Sterol lipids in the medulla oblongata of young and middle-aged female C57BL/6J mice

The medulla oblongata was dissected from female C57BL/6J mice aged 6 weeks or 68 weeks. Total sterols, after alkaline hydrolysis of esters, were derivatized with picolinic acid and measured by liquid chromatography–ion mobility–tandem mass spectrometry. Brain cholesterol is made locally, much of it for myelin, whereas plant sterols such as campesterol and beta-sitosterol cannot be made by mammals and come from the diet. Because 6-week-old mice are still myelinating, the comparison spans late maturation as well as ageing.

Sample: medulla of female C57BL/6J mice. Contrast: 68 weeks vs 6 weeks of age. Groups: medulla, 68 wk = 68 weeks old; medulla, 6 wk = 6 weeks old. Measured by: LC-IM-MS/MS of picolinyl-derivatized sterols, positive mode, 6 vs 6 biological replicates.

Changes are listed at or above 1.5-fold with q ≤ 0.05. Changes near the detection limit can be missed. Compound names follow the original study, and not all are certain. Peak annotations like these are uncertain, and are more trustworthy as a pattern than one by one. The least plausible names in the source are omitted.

Of 15 compounds compared, 3 were higher and 3 lower in “medulla, 68 wk” than in “medulla, 6 wk”.

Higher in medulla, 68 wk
- Campesterol; 3.7x, 6/6 agree
- beta-Sitosterol; 2.5x, 6/6 agree
- 4beta-Hydroxycholesterol; 1.7x, 6/6 agree

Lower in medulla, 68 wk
- Lanosterol; 13x, 6/6 agree
- 24,25-Dihydrolanosterol; 2.9x, 6/6 agree
- Zymosterol; 1.9x, 6/6 agree

Lanosterol, 24,25-dihydrolanosterol and zymosterol, intermediates of cholesterol synthesis, are lower in the older medulla, and the drop in lanosterol is especially steep. The diet-derived plant sterols campesterol and beta-sitosterol are higher, as is 4beta-hydroxycholesterol, an oxysterol formed by CYP3A enzymes. Taken together this suggests reduced local synthesis after myelination, with slow accumulation of sterols that enter from the circulation.